**Pregnenediol disulfate**

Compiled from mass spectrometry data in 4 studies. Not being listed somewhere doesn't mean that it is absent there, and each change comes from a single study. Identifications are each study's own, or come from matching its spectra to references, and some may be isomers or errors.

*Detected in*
  blood plasma (Homo sapiens) [2 studies]
  bronchial epithelial lining fluid (Homo sapiens) [1 study]
  urine (Homo sapiens) [1 study]